# Metabolites detected in human peripheral blood CD14+ monocytes from rheumatoid arthritis patients and healthy donors

Monocytes were isolated from the peripheral blood of people with rheumatoid arthritis and matched healthy donors. Mononuclear cells were separated on a density gradient and CD14+ monocytes selected with magnetic beads. The cells were washed and snap-frozen straight after isolation, without culture. Polar metabolites were extracted in cold methanol, acetonitrile and water and surveyed by untargeted reverse-phase liquid chromatography–tandem mass spectrometry.

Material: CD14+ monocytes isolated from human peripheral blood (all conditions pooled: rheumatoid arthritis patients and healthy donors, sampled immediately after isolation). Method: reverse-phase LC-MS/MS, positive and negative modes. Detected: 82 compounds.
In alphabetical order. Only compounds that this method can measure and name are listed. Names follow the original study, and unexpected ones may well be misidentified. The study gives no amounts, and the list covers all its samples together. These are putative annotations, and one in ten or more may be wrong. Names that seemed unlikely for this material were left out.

- 2-Oxoglutaric acid
- 3-Methylhistidine
- 3-Phosphoglyceric acid
- 6-Phosphogluconic acid
- Acetylcholine
- Adenosine
- ADMA
- ADP
- Ala-Leu
- Allantoin
- AMP
- Arginine
- Ascorbic acid
- Asp-Glu
- ATP
- cAMP
- CAR 2:0
- CAR 3:0
- Carnitine
- CDP
- CDP-choline
- Cholesterol
- Choline
- Citric acid
- Citrulline
- CMP
- Creatinine
- CTP
- Cys-Gly
- Cysteine
- Cytidine 3'-monophosphate
- Fructose 1,6-bisphosphate
- GABA
- gamma-Glu-Cys
- GDP
- GDP-mannose
- Glu-Gln
- Gluconic acid
- Glucosamine
- Glucose 1-phosphate
- Glucuronic acid
- Glutamic acid
- Glutamine
- Glutathione
- Glutathione disulfide
- Glycerol 3-phosphate
- Glycerophosphocholine
- GMP
- Hydroxychloroquine
- Hypotaurine
- Kynurenine
- Lactic acid
- LPC 16:0
- LPE 18:1
- LPE 18:2
- Lysine
- Malic acid
- Methionine
- N-Acetylaspartic acid
- N-Acetylneuraminic acid
- N6,N6,N6-Trimethyllysine
- N8-Acetylspermidine
- NAD+
- Ophthalmic acid
- Pantothenic acid
- Phenylalanine
- Phosphocreatine
- Proline
- Quinolinic acid
- Ribose 5-phosphate
- S-Adenosylmethionine
- S-Lactoylglutathione
- Sedoheptulose 7-phosphate
- Spermidine
- Thr-Leu (tentative)
- Tryptophan
- Tyrosine
- UDP
- UDP-glucose
- UDP-glucuronic acid
- UDP-N-acetylglucosamine
- UMP

The names cover central carbon metabolism: glycolytic and pentose phosphate intermediates, TCA cycle acids and lactate. They also include many nucleotides and nucleotide sugars such as UDP-glucose and UDP-N-acetylglucosamine, and the glutathione system with its precursors gamma-Glu-Cys and Cys-Gly, the oxidized disulfide and ophthalmic acid. Hydroxychloroquine is an antirheumatic drug that accumulates in cells, so it most likely comes from the patients' treatment and not from monocyte metabolism.